# 1-Carboxyethylphenylalanine

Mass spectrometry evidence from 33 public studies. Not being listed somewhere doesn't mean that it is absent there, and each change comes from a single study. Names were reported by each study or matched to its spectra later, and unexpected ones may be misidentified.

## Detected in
blood plasma (Homo sapiens)	7 studies
blood serum (Homo sapiens)	4 studies
blood serum (Mus musculus)	3 studies
urine (Homo sapiens)	2 studies
feces (Homo sapiens)	2 studies
liver (Mus musculus)	2 studies
feces (Felis catus)	1 study
Ramos cells (Homo sapiens)	1 study
skin (Homo sapiens)	1 study
glioblastoma xenograft (Homo sapiens with Mus musculus)	1 study
pancreas (Homo sapiens)	1 study
ISE6 cells (Ixodes scapularis with Anaplasma phagocytophilum)	1 study
ISE6 cells (Ixodes scapularis with Borrelia burgdorferi)	1 study
gastrocnemius muscle (Mus musculus)	1 study
lung (Mus musculus)	1 study
lens (Mus musculus)	1 study
lens fiber cells (Mus musculus)	1 study
skeletal muscle (Mus musculus)	1 study
visceral white adipose tissue (Mus musculus)	1 study
embryonic stem cells (Mus musculus)	1 study
prostate (Mus musculus)	1 study
placenta (Mus musculus)	1 study
quadriceps muscle (Mus musculus)	1 study
brain (Mus musculus)	1 study
striatum (Mus musculus)	1 study
blood serum (Rattus norvegicus)	1 study
blood serum (Sus scrofa)	1 study
heart (Sus scrofa)	1 study

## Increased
venous blood serum of healthy adult men; after maximal exercise vs at rest, untrained men: 5.8-fold (n=7)
venous blood serum of healthy adult men; after maximal exercise vs at rest, endurance athletes: 5.9-fold (n=11)
venous blood serum of healthy adult men; after maximal exercise vs at rest, natural bodybuilders: 4.6-fold (n=9)
venous blood serum of healthy adult men; after maximal exercise vs at rest, sprinters: 4.8-fold (n=8)
lyophilized dairy products made from cow's milk; yogurt (fermented) vs non-fermented milk: quantified only in yogurt (n=5)
pancreatic tissue from patients with pancreatic ductal adenocarcinoma; PDAC tumor vs non-tumor pancreatic tissue: 1.7-fold (n=33)

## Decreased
blood serum of 87-week-old female C57BL/6J mice; calorie restriction (fasted overnight) vs ad libitum feeding (not fasted): 1.6-fold (n=8)
blood serum of 87-week-old female C57BL/6J mice; calorie restriction in two meals (fasted overnight) vs ad libitum feeding (not fasted): 2.2-fold (n=8)
blood serum of 87-week-old female C57BL/6J mice; 8 h time-restricted feeding (fasted overnight) vs ad libitum feeding (not fasted): 1.8-fold (n=7)
lenses of wild-type C57BL/6J mice; postnatal day 3 vs embryonic day 18: 2.9-fold (n=4)
human Ramos Burkitt lymphoma cells; BCR knockout vs wild type, both with oligomycin (1 µM overnight): 2.9-fold (n=4)
skin biopsies from the lower leg of older human adults; acute wound edge day 1 vs unwounded skin: 2.1-fold (n=13)